## Metabolites in culture supernatants of Gardnerella vaginalis co-cultured with Prevotella bivia versus Gardnerella vaginalis alone

Prevotella bivia and Gardnerella vaginalis are anaerobes that together characterise bacterial vaginosis, and they are thought to support each other's growth. Supernatants from their co-culture were compared with those from G. vaginalis grown alone. Compounds were profiled by untargeted reversed-phase LC-MS in positive ion mode, after subtraction of the uninoculated-medium signal.

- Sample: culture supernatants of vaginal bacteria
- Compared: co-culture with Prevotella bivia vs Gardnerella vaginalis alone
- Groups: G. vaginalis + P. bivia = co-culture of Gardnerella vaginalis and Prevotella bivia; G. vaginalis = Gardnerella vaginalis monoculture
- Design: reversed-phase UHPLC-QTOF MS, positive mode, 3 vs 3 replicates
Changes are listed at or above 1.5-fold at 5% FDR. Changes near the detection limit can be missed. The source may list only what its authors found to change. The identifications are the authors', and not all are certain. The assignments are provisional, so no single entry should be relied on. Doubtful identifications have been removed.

Of 14 compounds compared, 2 were higher and 2 lower in “G. vaginalis + P. bivia” than in “G. vaginalis”.

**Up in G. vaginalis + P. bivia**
Urocanic acid: 13-fold; Lys-Pro: 2.3-fold.

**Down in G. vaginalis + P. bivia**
1,2,3,4-Tetrahydro-beta-carboline-3-carboxylic acid: 3.8-fold; Gly-Met: 3.8-fold.

The largest difference is a rise in urocanic acid, the product of histidine deamination. P. bivia grown alone shows the same shift, so the change follows the presence of Prevotella rather than a specific interaction between the two organisms.